**3-Hydroxyisovaleric acid**

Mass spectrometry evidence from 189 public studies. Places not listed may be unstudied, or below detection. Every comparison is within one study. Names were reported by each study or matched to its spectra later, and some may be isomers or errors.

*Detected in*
- blood plasma (Homo sapiens) — 24 studies
- blood serum (Homo sapiens) — 18 studies
- blood serum (Mus musculus) — 18 studies
- feces (Homo sapiens) — 14 studies
- feces (Mus musculus) — 13 studies
- liver (Mus musculus) — 11 studies
- urine (Homo sapiens) — 7 studies
- brain (Mus musculus) — 4 studies
- blood serum (Rattus norvegicus) — 4 studies
- heart (Mus musculus) — 3 studies
- cecal contents (Mus musculus) — 3 studies
- gastrocnemius muscle (Mus musculus) — 3 studies
- blood plasma (Mus musculus) — 3 studies
- cecal contents (Gallus gallus) — 2 studies
- saliva (Homo sapiens) — 2 studies
- breast milk (Homo sapiens) — 2 studies
- colon (Mus musculus) — 2 studies
- quadriceps muscle (Mus musculus) — 2 studies
- cecal content (Rattus norvegicus) — 2 studies
- skin (Anas platyrhynchos) — 1 study
- leaf (Arabidopsis thaliana) — 1 study
- leaf (Arabidopsis thaliana with Pseudomonas syringae) — 1 study
- taproot (Beta vulgaris) — 1 study
- whole larva (Bombyx mori) — 1 study
- jejunum (Bos grunniens) — 1 study
- jejunum (Bos grunniens with Escherichia coli) — 1 study
- jejunum (Bos grunniens with Escherichia coli with Pediococcus pentosaceus) — 1 study
- blood plasma (Bos taurus) — 1 study
- milk (Bos taurus) — 1 study
- blood plasma (Capra hircus) — 1 study
- blood serum (Capra hircus) — 1 study
- antler tip mesenchyme (Cervus nippon) — 1 study
- hindgut (Cyprinus carpio) — 1 study
- hindgut (Cyprinus carpio with Aeromonas hydrophila) — 1 study
- intestinal contents (Cyprinus carpio) — 1 study
- head (Drosophila melanogaster) — 1 study
- feces (Felis catus) — 1 study
- blood serum (Gallus gallus) — 1 study
- liver (Gallus gallus) — 1 study
- HEK293 cells (Homo sapiens) — 1 study
- colostrum (Homo sapiens) — 1 study
- diabetic foot ulcer (Homo sapiens with Staphylococcus aureus) — 1 study
- cerebrospinal fluid (Homo sapiens) — 1 study
- seminal plasma (Homo sapiens) — 1 study
- kidney (Homo sapiens) — 1 study
- bronchial epithelial lining fluid (Homo sapiens) — 1 study
- sputum (Homo sapiens) — 1 study
- Ramos cells (Homo sapiens) — 1 study
- B cells (Homo sapiens with Human gammaherpesvirus 4) — 1 study
- PC-3M cells (Homo sapiens) — 1 study
- patient-derived xenograft tumor (Homo sapiens with Mus musculus) — 1 study
- meconium (Homo sapiens) — 1 study
- leukocytes (Homo sapiens) — 1 study
- HepaRG cells (Homo sapiens) — 1 study
- MCF-7 cells (Homo sapiens) — 1 study
- MDA-MB-231 cells (Homo sapiens) — 1 study
- glioblastoma xenograft (Homo sapiens with Mus musculus) — 1 study
- nasal mucus (Homo sapiens) — 1 study
- colorectum (Homo sapiens) — 1 study
- pancreas (Homo sapiens) — 1 study
- Panc 10.05 cells (Homo sapiens) — 1 study
- ISE6 cells (Ixodes scapularis) — 1 study
- ISE6 cells (Ixodes scapularis with Anaplasma phagocytophilum) — 1 study
- ISE6 cells (Ixodes scapularis with Borrelia burgdorferi) — 1 study
- ISE6 cells (Ixodes scapularis with Rickettsia buchneri) — 1 study
- anterior insular cortex (Macaca fascicularis) — 1 study
- parietal cortex (Macaca fascicularis) — 1 study
- primary visual cortex (Macaca fascicularis) — 1 study
- colon (Macaca fascicularis) — 1 study
- feces (Manis javanica with Manis pentadactyla) — 1 study
- seed (Medicago truncatula) — 1 study
- enthesis interstitial fluid (Mus musculus) — 1 study
- heart left ventricle (Mus musculus) — 1 study
- hepatocellular carcinoma (Mus musculus) — 1 study
- hippocampus (Mus musculus) — 1 study
- MSIE cells (Mus musculus) — 1 study
- intestinal contents (Mus musculus) — 1 study
- lung (Mus musculus) — 1 study
- gut contents (Mus musculus) — 1 study
- skeletal muscle (Mus musculus) — 1 study
- visceral white adipose tissue (Mus musculus) — 1 study
- embryonic stem cells (Mus musculus) — 1 study
- prostate (Mus musculus) — 1 study
- placenta (Mus musculus) — 1 study
- fetal serum (Mus musculus) — 1 study
- cerebral cortex (Mus musculus) — 1 study
- embryonic fibroblasts (Mus musculus) — 1 study
- striatum (Mus musculus) — 1 study
- blood serum (Mus musculus with Babesia microti) — 1 study
- blood plasma (Oryctolagus cuniculus) — 1 study
- longissimus dorsi muscle (Oryctolagus cuniculus) — 1 study
- grain (Oryza sativa) — 1 study
- blood plasma (Ovis aries) — 1 study
- rumen contents (Ovis aries) — 1 study
- longissimus dorsi muscle (Ovis aries) — 1 study
- blood plasma (Rattus norvegicus) — 1 study
- esophagus (Rattus norvegicus) — 1 study
- urine (Rattus norvegicus) — 1 study
- cultured cells (Saccharomyces cerevisiae) — 1 study
- cultured cells (Staphylococcus aureus) — 1 study
- blood serum (Sus scrofa) — 1 study
- cecal content (Sus scrofa) — 1 study
- jejunum (Sus scrofa) — 1 study
- milk (Sus scrofa) — 1 study
- heart (Sus scrofa) — 1 study
- leaf (Vitis vinifera) — 1 study
- supragingival dental plaque (microbial community with Homo sapiens) — 1 study

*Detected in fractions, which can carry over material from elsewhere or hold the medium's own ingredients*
- seedling, exudate (Arabidopsis thaliana) — 1 study
- Ect1/E6E7 cells, culture medium (Homo sapiens) — 1 study
- Ect1/E6E7 cells, culture medium (Homo sapiens with Gardnerella vaginalis) — 1 study
- Ect1/E6E7 cells, culture medium (Homo sapiens with Lactobacillus crispatus) — 1 study
- End1/E6E7 cells, culture medium (Homo sapiens) — 1 study
- End1/E6E7 cells, culture medium (Homo sapiens with Gardnerella vaginalis) — 1 study
- End1/E6E7 cells, culture medium (Homo sapiens with Lactobacillus crispatus) — 1 study
- VK2/E6E7 cells, culture medium (Homo sapiens) — 1 study
- VK2/E6E7 cells, culture medium (Homo sapiens with Gardnerella vaginalis) — 1 study
- VK2/E6E7 cells, culture medium (Homo sapiens with Lactobacillus crispatus) — 1 study
- gastric cancer organoids, culture medium (Homo sapiens) — 1 study
- MSIE cells, culture medium (Mus musculus) — 1 study
- adipocytes differentiated from stromal vascular cells, culture medium (Mus musculus) — 1 study

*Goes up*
- serum-free medium conditioned for 24 h on white adipocytes differentiated in culture from adipose stromal vascular cells of C57BL/6J mice; forskolin (1 µM, days 5–6 of differentiation) vs untreated: 2.1× (n=3)
- blood plasma of male Sprague-Dawley rats; high-fat high-fructose diet vs basal diet (10 weeks): 1.6× (n=6)
- EDTA blood plasma of adults; transplant recipients at acute GvHD onset vs healthy sibling donors: 1.5× (n=12)
- blood serum of 87-week-old female C57BL/6J mice; calorie restriction (fasted overnight) vs ad libitum feeding (not fasted): 1.7× (n=8)
- blood serum of 87-week-old female C57BL/6J mice; 4 h time-restricted feeding (fasted overnight) vs ad libitum feeding (not fasted): 1.6× (n=7)
- immortalized mouse embryonic fibroblasts (Pkm2 floxed, Cre-ER); Pkm2 knockout (4-hydroxytamoxifen-induced Cre-ER) vs wild type: 1.6× (n=4)
- feces of male BALB/c mice; paeonol 50 mg/kg vs vehicle, both with 3% DSS colitis: 2.7× (n=7)
- feces of male BALB/c mice; paeonol 100 mg/kg vs vehicle, both with 3% DSS colitis: 4.2× (n=8)
- human feces; inflammatory bowel disease vs healthy controls: 2.6× (n=43)
- mature unmilled grains of Asian rice (Oryza sativa) varieties; black rice varieties vs red rice varieties: 1.6× (n=24)
- leaves of 5-week-old Arabidopsis thaliana plants (Col-0 background); P. syringae DC3000 vs mock (72 h), wild type Col-0: 3.4× (n=4)
- leaves of 5-week-old Arabidopsis thaliana plants (Col-0 background); P. syringae DC3000 vs mock (72 h), med16 mutant: 4.2× (n=4)
- leaves of 5-week-old Arabidopsis thaliana plants (Col-0 background); P. syringae DC3000 vs mock (72 h), med18 mutant: 3.8× (n=4)
- leaves of 5-week-old Arabidopsis thaliana plants (Col-0 background); P. syringae DC3000 vs mock (72 h), med25 mutant: 1.5× (n=4); this study has 2 more such comparisons
- liver of mice; high-fat diet vs control diet: 1.8× (n=3)
- skeletal muscle of adult male C57BL/6J mice; high-fat diet vs standard diet, NQO1 transgenic: quantified only in NQO1-Tg high-fat diet (n=5)

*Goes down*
- Staphylococcus aureus strain BPH2760 cells; human serum vs RPMI medium: 1.6× (n=6)
- Staphylococcus aureus strain BPH2819 cells; human serum vs RPMI medium: 3.3× (n=6)
- Staphylococcus aureus strain BPH2900 cells; human serum vs RPMI medium: 2× (n=6)
- Staphylococcus aureus strain BPH2947 cells; human serum vs RPMI medium: 1.6× (n=6)
- Staphylococcus aureus strain BPH2986 cells; human serum vs RPMI medium: 1.7× (n=6)
- feces of male C57BL/6 mice; doxorubicin (5 mg/kg weekly, 5 weeks) vs saline: 1.8× (n=8)
- feces of male BALB/c mice; 3% DSS colitis (7 days) vs untreated control: 3.6× (n=8)
- feces of female C57BL/6J mice; antibiotic treatment vs untreated: 2.6× (n=8)
- hearts of mice; cardiomyocyte-specific Zeb1 knockout vs Zeb1 fl/fl littermates: 1.7× (n=6)
- leaves of 5-week-old Arabidopsis thaliana plants (Col-0 background); med25 mutant vs wild type, both 72 h after P. syringae infection: 2.1× (n=4)
- lyophilized dairy products made from cow's milk; yogurt (fermented) vs non-fermented milk: quantified only in milk (n=5)
- immortalized mouse small intestinal epithelial (MSIE) cells; 2 mM butyrate (2 days) vs untreated: 1.5× (n=4)
- culture medium (<3 kDa fraction) of immortalized mouse small intestinal epithelial (MSIE) cells; 2 mM butyrate (2 days) vs untreated: 2.4× (n=4)
- xenografts in Swiss nude mice of an IACS-010759-resistant patient-derived ER+ breast cancer bone metastasis model; IACS-010759 vs untreated, IACS-resistant PDX: 3× (n=6)

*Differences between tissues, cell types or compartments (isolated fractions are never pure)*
- cerebral cortex of adult crab-eating macaques; anterior insular cortex vs parietal cortex: 1.5× lower (n=5)